**Metabolites detected in mouse skeletal muscle by positive-mode reverse-phase LC-MS**

Untargeted LC-MS in positive ion mode was applied to methanol extracts of skeletal muscle from mice on chow or high-fat diet, with or without osteoarthritis and with or without the GLP-1 receptor agonist semaglutide. The drug lowers blood glucose and body weight and has been proposed to ease osteoarthritis. Names are pooled across all the conditions.

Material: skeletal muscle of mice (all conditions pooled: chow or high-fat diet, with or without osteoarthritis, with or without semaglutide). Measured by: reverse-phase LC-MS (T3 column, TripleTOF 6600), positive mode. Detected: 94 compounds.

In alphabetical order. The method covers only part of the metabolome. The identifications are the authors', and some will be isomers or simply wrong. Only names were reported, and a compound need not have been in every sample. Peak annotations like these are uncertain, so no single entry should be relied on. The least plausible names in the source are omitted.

• 1-Methyladenosine
• 5'-Methylthioadenosine
• Adenosine
• ADP
• ADP-ribose
• Anserine
• Arginine
• Aspartic acid
• CAR 10:0
• CAR 10:1
• CAR 12:0
• CAR 12:1
• CAR 14:0
• CAR 14:1
• CAR 14:2
• CAR 16:0
• CAR 16:0;OH
• CAR 16:1
• CAR 16:2
• CAR 18:0
• CAR 18:1
• CAR 18:2
• CAR 18:3
• CAR 20:2
• CAR 20:4
• CAR 2:0
• CAR 4:0
• CAR 5:0
• CAR 6:0
• CAR 8:0
• Carnitine
• Carnosine
• Cer 18:1;O2/16:0
• Cer 18:1;O2/18:0
• Choline
• DG 36:2
• DG 36:3
• DG 36:4
• Glucose 6-phosphate
• Glutamic acid
• Glycerophosphocholine
• Guanine
• Guanosine
• Histidine
• IMP
• Isoleucine
• Leu-Gly
• LPC 14:0
• LPC 16:0
• LPC 16:1
• LPC 17:0
• LPC 18:0
• LPC 18:2
• LPC 20:1
• LPC 20:2
• LPC 20:3
• LPC 20:4
• LPC 22:4
• LPC 22:5
• LPC 22:6
• LPC O-18:0
• LPC O-18:1
• LPE 16:0
• Lysine
• Methionine
• MG 16:0
• NAD+
• Palmitoylethanolamide
• Pantothenic acid
• PC 15:0_16:0
• PC 15:0_18:1
• PC 16:0_16:0
• PC 16:0_16:1
• PC 16:1_18:2
• PC 18:0_18:2
• PC 22:6_22:6
• PE 16:0_22:6
• PE 16:1_22:6
• PE 18:2_18:2
• Phe-Ala
• Phe-Gly
• Phe-Pro
• S-Adenosylhomocysteine
• S-Adenosylmethionine
• SM 32:1;O2
• SM 34:1;O2
• SM 34:2;O2
• SM 36:1;O2
• SM 40:1;O2
• SM 41:1;O2
• Thiamine
• Tyrosine
• Uracil
• Val-Pro

Carnosine and anserine, histidine-containing dipeptides typical of skeletal muscle, are among the identifications. A long series of acylcarnitines runs from acetylcarnitine (CAR 2:0) to CAR 20:4; the long-chain forms carry fatty acids into mitochondria for oxidation. Phosphatidylcholines, sphingomyelins and ceramides round out the membrane lipids.